High light versus normal light: metabolites in wild-type Chlamydomonas reinhardtii

Wild-type Chlamydomonas reinhardtii cells were exposed to high light and compared with cells kept under normal light. High light drives faster photosynthetic electron transport and carbon fixation, and it also causes stress that triggers acclimation. Freeze-dried cells were profiled by targeted LC-MS/MS for central carbon metabolites, cofactors and amino acids.

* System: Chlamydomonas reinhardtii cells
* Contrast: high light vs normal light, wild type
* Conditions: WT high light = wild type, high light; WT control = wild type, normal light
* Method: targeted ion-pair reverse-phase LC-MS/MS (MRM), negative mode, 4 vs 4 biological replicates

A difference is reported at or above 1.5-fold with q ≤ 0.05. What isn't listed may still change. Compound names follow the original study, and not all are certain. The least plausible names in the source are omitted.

Of 44 compounds tested, 22 were higher and 2 lower in “WT high light” than in “WT control”.

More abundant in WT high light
name	fold	same direction in
Aspartic acid	7.7×	4/4
Phosphoenolpyruvic acid	6.2×	4/4
Ribulose 1,5-bisphosphate	4.8×	4/4
3-Phosphoglyceric acid	4.4×	4/4
Cystine	2.9×	4/4
Shikimic acid	2.9×	4/4
Fumaric acid	2.8×	4/4
Malic acid	2.6×	4/4
Erythrose 4-phosphate	2.5×	4/4
Methionine	2.3×	4/4
cis-Aconitic acid	2.2×	4/4
Glutathione disulfide	2.2×	4/4
Glyceraldehyde 3-phosphate	2.1×	4/4
Sedoheptulose 7-phosphate	2.1×	4/4
Glucose 6-phosphate	1.9×	4/4
Leucine or Isoleucine	1.8×	4/4
UDP-glucose	1.8×	4/4
Hexose 1-phosphate	1.7×	4/4
ADP-glucose	1.6×	4/4
ATP	1.6×	4/4
Tyrosine	1.6×	4/4
Succinic acid	1.6×	4/4

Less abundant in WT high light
name	fold	same direction in
Sucrose	1.8×	4/4
Dihydroxyacetone phosphate	1.7×	4/4

Calvin-Benson cycle intermediates rise under high light, including ribulose 1,5-bisphosphate (4.8-fold), 3-phosphoglyceric acid (4.4-fold), erythrose 4-phosphate and sedoheptulose 7-phosphate, together with phosphoenolpyruvic acid (6.2-fold). Aspartic acid shows the largest increase at 7.7-fold. Sucrose and dihydroxyacetone phosphate fall.